== Lipids in blood serum of 18-month-old C57BL/6J mice (reversed-phase lipidomics, negative ion mode) ==

Serum from aged, untreated C57BL/6J mice served as the control group in experiments testing faecal microbiota transplantation and LPC 18:2 supplementation. Lipids were extracted with MTBE and separated on a C18 column. In negative mode, phosphatidylcholines and sphingomyelins appear mostly as formate adducts, and PI, PE and PG as deprotonated ions.

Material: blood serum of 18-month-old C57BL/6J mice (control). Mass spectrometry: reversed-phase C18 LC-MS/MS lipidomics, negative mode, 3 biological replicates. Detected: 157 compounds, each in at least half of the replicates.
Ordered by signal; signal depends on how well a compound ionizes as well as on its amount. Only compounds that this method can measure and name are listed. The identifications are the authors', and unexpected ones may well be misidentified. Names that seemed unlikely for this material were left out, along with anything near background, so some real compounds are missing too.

LPC 16:0; LPC 18:0; PC 18:1_18:1; LPC 18:2; PC 16:0_20:4; PI 18:0_20:4; PC 16:0_18:1; PC 16:0_22:6; PC 18:0_20:4; SM 42:2;O2; LPC 18:1; LPC 20:4; PI 16:0_20:4; PC 18:0_22:6; PC 18:1_18:2; PC 16:0_16:0; LPC 22:6.
LPE 22:6; PC 18:0_18:1; LPE 20:4; PC 16:1_18:2; PI 18:1_20:4; PC 18:1_20:4; PC 18:0_20:3; SM 42:1;O2; SM 40:1;O2; PC 16:0_20:5; LPE 18:2; PC 18:1_22:6; SM 42:3;O2; SM 34:1;O2; PI 16:0_18:2; PC 17:0_18:2; LPE 16:0.
SM 41:1;O2; Cer 18:1;O2/24:1; HexCer 18:1;O2/24:1; LPE 18:0; Cer 18:1;O2/24:0; PE O-18:0_22:6; LPC 16:1; HexCer 18:1;O2/22:0; SM 34:2;O2; LPC 17:0; PI 18:1_18:2; PC O-16:0_20:4; PI 18:0_18:2; PE O-18:0_20:4; PC 16:0_18:0; Cer 18:1;O2/22:0; PE 18:0_20:4.
LPE 18:1; LPC 20:1; SM 40:2;O2; LPC 20:3; LPC 20:5; PC 18:0_22:5; LPC 20:0; PE O-18:0_18:2; SM 41:2;O2; LPC 22:5; LPC 18:3; PC 16:1_22:6; PI 16:0_22:6; PC 16:1_20:4; PI 18:0_22:6; LPE 22:5; LPI 20:4.
Cer 18:1;O2/23:0; PE 18:0_18:2; PC 16:0_16:1; PI 18:0_20:3; PC O-16:0_22:6; SM 36:1;O2; PE 16:0_22:6; PC 17:0_18:1; SM 38:1;O2; PC O-16:0_18:2; PC 15:0_18:2; PE O-16:0_22:6; PC 14:0_18:2; LPC O-16:0; PE 16:0_18:2; PE 16:0_20:4; PE 18:1_20:4.
LPC 20:2; SM 33:1;O2; SM 39:1;O2; PC 16:0_20:3; PC 15:0_18:1; PC O-18:0_22:6; PE 18:1_18:2; PC 17:0_20:4; LPC O-18:1; PC 18:0_18:0; PI 16:0_18:1; LPC 15:0; PG 18:0_18:2; PC O-18:0_20:4; LPC 22:0; HexCer 18:1;O2/24:0; LPC 14:0.
PE 18:0_22:6; LPI 18:0; SM 36:2;O2; PC 17:0_22:6; PC 18:0_22:4; HexCer 34:1;O2; Cer 18:1;O2/20:0; SM 32:1;O2; LPC O-18:0; PI 16:0_20:3; SM 38:2;O2; PE 18:1_22:6; PI 18:0_22:5; PE O-16:0_18:1; PI 18:0_18:1; PE 18:0_18:1; PI 18:0_22:4.
SM 34:0;O2; Cer 18:1;O2/16:0; LPC 22:4; PE 16:0_18:1; LPI 18:2; PC 14:0_16:0; PI 18:0_20:5; PI 18:1_20:3; PE O-16:0_18:2; LPE 16:1; PI 16:0_16:1; PE 18:0_20:3; PI 18:2_18:2; Cer 40:0;O2; Cer 42:0;O2; PC 16:0_17:0; Cer 36:1;O2.
PE O-36:3; SM 35:1;O2; PG 18:1_18:2; PE 18:0_22:5; PI 36:5; Cer 41:0;O2; PG 18:1_22:6; PC 16:0_18:3; PG 18:1_18:1; PG 18:1_20:4; PG 16:0_18:2; PE 16:0_22:4; PG 16:0_18:1; LPI 16:0; PI 16:0_18:0; PE 16:0_18:0; PG 18:2_18:2.
PI 16:0_16:0; PI 18:0_20:2; PG 18:0_18:1; PS 18:0_20:4.

Lysophosphatidylcholines (16:0, 18:0, 18:2) and diacyl phosphatidylcholines carrying 18:1, 20:4 or 22:6 chains make up most of the top. PI 18:0_20:4 is the most prominent inositol lipid, and very-long-chain sphingomyelins such as SM 42:2;O2 are also prominent. Phosphatidylglycerols and phosphatidylserine sit near the bottom.